# 8-Methylsulfinyloctyl isothiocyanate

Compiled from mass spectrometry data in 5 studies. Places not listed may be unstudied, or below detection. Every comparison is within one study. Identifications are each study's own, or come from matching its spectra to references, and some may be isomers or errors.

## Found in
• leaf (Arabidopsis thaliana); 4 studies
• leaf (Arabidopsis thaliana with Pseudomonas syringae); 2 studies
• leaf (Arabidopsis thaliana with Botrytis cinerea); 1 study

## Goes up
• med18 mutant vs wild type, in leaves of Arabidopsis thaliana Col-0 plants at bolting: 3.1-fold (n=5)

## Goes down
• virulent Psm ES4326 vs mock infiltration (48 h), local leaves, in infiltrated local rosette leaves of 4-5-week-old Arabidopsis thaliana Col-0 plants: 1.9-fold (n=6)
• P. syringae DC3000 vs mock (72 h), med16 mutant, in leaves of 5-week-old Arabidopsis thaliana plants (Col-0 background): 2.1-fold (n=4)
• P. syringae DC3000 vs mock (72 h), med18 mutant, in leaves of 5-week-old Arabidopsis thaliana plants (Col-0 background): 2-fold (n=4)
• med16 mutant vs wild type, both mock-treated (24 h), in leaves of 5-week-old Arabidopsis thaliana plants (Col-0 background): 2.6-fold (n=4)
• med16 mutant vs wild type, both 72 h after P. syringae infection, in leaves of 5-week-old Arabidopsis thaliana plants (Col-0 background): 2.7-fold (n=4)